# Small molecules in serum of mice on a control liquid diet (LC-MS, negative ion mode)

Serum was collected from mice fed an ethanol-free control liquid diet and gavaged daily with phosphate-buffered saline. These animals are the untreated reference in a modified NIAAA model of alcoholic liver injury. Metabolites were profiled by untargeted reverse-phase UPLC-QTOF mass spectrometry in negative ion mode and identified by library matching.

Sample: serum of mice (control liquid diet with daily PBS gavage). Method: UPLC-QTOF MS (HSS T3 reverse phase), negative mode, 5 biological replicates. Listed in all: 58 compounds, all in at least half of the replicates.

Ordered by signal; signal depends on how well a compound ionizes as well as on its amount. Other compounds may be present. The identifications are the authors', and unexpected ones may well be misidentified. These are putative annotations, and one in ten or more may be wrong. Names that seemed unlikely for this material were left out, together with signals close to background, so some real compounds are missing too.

LPC 18:0
LPC 16:0
LPC 18:1
LPC 20:4
LPE 20:4
Uric acid
LPC O-16:0
LPC 22:5
Taurocholic acid
p-Cresol sulfate
LPI 16:0
LPC 18:3
Docosahexaenoic acid
S1P
Sulfate
Indoxyl sulfate
Pyroglutamic acid
Isocitric acid
Azelaic acid
p-Cresol glucuronide
Lactic acid
N-Acetylphenylalanine
Malic acid
Cholic acid
1-Methylhistidine
Phenylacetylglycine
LPE 16:1
Pantothenic acid
4-Hydroxybenzoic acid
2-Hydroxyisocaproic acid
N-Acetylleucine
myo-Inositol
Sebacic acid
Hexadecanedioic acid
9,10-DiHOME
N-Acetyltyrosine
Suberic acid
Hydroxyphenyllactic acid
Catechol sulfate
gamma-Glu-Leu
Methionine
N-Glycolylneuraminic acid
FA 18:2
13-HODE
CAR 18:1
Allantoin
3-Methyl-2-oxobutanoic acid
Glyceric acid
Guaiacol sulfate
Glutaric acid
Glycocholic acid
Chenodeoxycholic acid
Xanthurenic acid
2-Aminobutyric acid
Indoleacrylic acid
2-Methylbutyric acid
Ethyl sulfate
2-Methylbutyrylcarnitine

Lysophosphatidylcholines, led by LPC 18:0, 16:0 and 18:1, carry most of the negative-mode signal. Gut-microbe-derived co-metabolites such as p-cresol sulfate, indoxyl sulfate, p-cresol glucuronide and phenylacetylglycine also appear, alongside conjugated and free bile acids such as taurocholic and cholic acid. Names come from untargeted library matching, so individual identifications are tentative.